## Metabolites detected in mouse liver from the control group of an alcoholic liver disease study (HILIC, positive ion mode)

This profile covers livers from control-group mice in a study of how gut dysbiosis, and enterotoxigenic Bacteroides fragilis in particular, aggravates alcoholic liver disease. Metabolites were extracted with methanol, acetonitrile and water and analysed by hydrophilic interaction chromatography coupled to an Orbitrap mass spectrometer in positive ion mode. This mode favours basic and zwitterionic compounds such as amino acids, acylcarnitines and choline-containing lipids.

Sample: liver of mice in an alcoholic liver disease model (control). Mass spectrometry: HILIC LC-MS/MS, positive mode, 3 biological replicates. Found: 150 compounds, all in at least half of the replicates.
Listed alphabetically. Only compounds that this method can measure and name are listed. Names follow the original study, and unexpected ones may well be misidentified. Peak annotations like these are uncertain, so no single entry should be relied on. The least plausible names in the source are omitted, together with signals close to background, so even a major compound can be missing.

  1-Methylguanine
  1-Methylhistamine
  1-Methylhistidine
  1-Methylnicotinamide
  3-Hydroxyisovalerylcarnitine
  4-Hydroxyproline
  5'-Methylthioadenosine
  Adenine
  ADMA
  ADP-ribose
  Alanine
  AMP
  Anserine
  Arginine
  Asparagine
  Betaine
  CAR 14:0
  CAR 14:1
  CAR 16:0
  CAR 16:1
  CAR 18:0
  CAR 18:1
  CAR 18:2
  CAR 2:0
  CAR 3:0
  CAR 4:0
  CAR 4:0;OH
  CAR 5:0
  CAR 6:0
  CAR 8:0
  Carnitine
  Carnosine
  CDP-choline
  Cer 18:1;O2/24:1
  Choline
  CMP
  Creatine
  Creatinine
  Cys-Gly
  Cysteine-glutathione disulfide
  Cytidine
  Dimethylglycine
  Ergothioneine
  GABA
  gamma-Glu-Leu
  gamma-Glu-Val
  Glutamine
  Glutarylcarnitine
  Gly-Pro
  Glycerophosphocholine
  Glycerophosphoethanolamine
  GMP
  HexCer 18:1;O2/16:0
  Histamine
  Histidine
  Hypotaurine
  Inosine
  Leu-Val
  LPC 14:0
  LPC 15:0
  LPC 16:0
  LPC 16:1
  LPC 17:0
  LPC 18:0
  LPC 18:1
  LPC 18:2
  LPC 20:3
  LPC 20:4
  LPC 22:5
  LPC 22:6
  LPC O-16:0
  LPC O-18:1
  LPE 18:1
  LPI 18:0
  LPI 18:1
  LPS 18:0
  Lysine
  Methylimidazoleacetic acid
  N-Acetylarginine
  N1-Methyl-2-pyridone-5-carboxamide
  N6,N6,N6-Trimethyllysine
  N6-Acetyllysine
  N6-Methyllysine
  NAE 18:1
  Ophthalmic acid
  PC 14:0_16:0
  PC 15:0_18:0
  PC 16:0_16:0
  PC 16:0_18:1
  PC 16:0_22:6
  PC 18:0_18:1
  PC 18:0_18:2
  PC 18:0_20:4
  PC 18:0_22:6
  PC 18:1_18:1
  PC 32:2
  PC 34:3
  PC 34:4
  PC 35:2
  PC 36:5
  PC 36:6
  PC 37:2
  PC 37:4
  PC 37:5
  PC 38:3
  PC 38:4
  PC 38:7
  PC 39:4
  PC 40:7
  PC 40:8
  PC O-16:0/18:1
  PC O-16:0/20:4
  PC O-16:0_22:6
  PC O-16:0p_22:6
  PC P-18:0/20:4
  PC P-18:0/22:6
  PE 16:0_22:6
  PE 18:0_18:2
  PE 18:1_18:2
  PE 18:2_18:2
  PE 34:2
  PE P-18:0/20:4
  PE P-36:4
  Phe-Ala
  Phenylalanine
  Phosphocholine
  Phosphoethanolamine
  Pipecolic acid
  Pro-Gly
  Proline
  PS 18:0_18:1
  Riboflavin
  S-Adenosylhomocysteine
  S-Adenosylmethionine
  Serine
  SM 18:1;O2/14:0
  SM 18:1;O2/18:0
  SM 18:1;O2/18:1
  SM 18:1;O2/20:0
  SM 18:1;O2/22:0
  SM 18:1;O2/24:1
  Sphingosine
  Stearoyl ethanolamide
  Thiamine
  Thiamine monophosphate
  Tryptophan
  Tyrosine
  UDP
  UMP
  Uridine

A series of acylcarnitines, from acetylcarnitine to long-chain species, was detected, reflecting the liver's central role in fatty acid oxidation. Choline metabolism is also well represented: choline, betaine, dimethylglycine, phosphocholine, glycerophosphocholine and CDP-choline, together with many phosphatidylcholines and lysophosphatidylcholines. S-adenosylmethionine and S-adenosylhomocysteine, the substrate and product of methylation reactions, were both detected.